## Metabolites in jejunal contents of 21-day-old Bamei piglets given supplementary milk replacer versus sow's milk alone (HILIC, positive ion mode)

Suckling piglets of the Bamei breed, a Chinese indigenous pig, were offered a commercial milk replacer from day 7 of age on top of sow's milk, or were left on sow's milk only. Sows were allocated to the two groups at random. At 21 days, after a 12-hour fast, jejunal contents from piglets of average weight were analysed by untargeted HILIC mass spectrometry in positive ion mode.

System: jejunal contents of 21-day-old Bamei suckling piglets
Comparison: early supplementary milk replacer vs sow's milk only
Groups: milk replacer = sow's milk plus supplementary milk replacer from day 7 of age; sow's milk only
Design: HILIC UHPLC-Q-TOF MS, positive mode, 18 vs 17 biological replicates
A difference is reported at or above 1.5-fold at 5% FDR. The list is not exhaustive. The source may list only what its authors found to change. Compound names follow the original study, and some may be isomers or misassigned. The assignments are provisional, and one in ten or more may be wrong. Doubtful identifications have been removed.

Of 28 compounds compared, 10 were higher and 8 lower in “milk replacer” than in “sow's milk only”.

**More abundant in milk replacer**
molecule	fold change	consistent replicates	q
Glycitein	3.8x	17/18	0.0002
Daidzein	3.1x	16/18	0.0007
Cytosine	2.2x	17/18	0.004
Betaine	2.2x	17/18	0.003
Oleoyl ethanolamide	2.1x	15/18	0.008
Linoleoyl ethanolamide	1.9x	13/18	0.01
2'-Deoxyinosine	1.8x	15/18	0.005
LPC 14:0	1.7x	15/18	0.01
5-Methylcytosine	1.5x	16/18	0.004
LPC 16:0	1.5x	15/18	0.01

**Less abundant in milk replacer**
metabolite	fold change	consistent replicates	q
Uridine	2.1x	16/18	0.003
Pro-Phe	1.9x	15/18	0.01
Guanosine	1.9x	16/18	0.002
Pro-Glu	1.8x	18/18	0.004
Pro-Thr	1.8x	17/18	0.008
N-Acetylneuraminic acid	1.8x	18/18	0.003
N-Acetylglucosamine	1.7x	15/18	0.004
Riboflavin	1.7x	18/18	0.005

Two soy isoflavones, glycitein and daidzein, are higher with the replacer, pointing to plant-derived feed ingredients. N-acetylneuraminic acid and N-acetylglucosamine, building blocks of milk oligosaccharides, are lower, as are the nucleosides uridine and guanosine. Piglets within each group share a small number of litters, so maternal effects may add to the diet difference.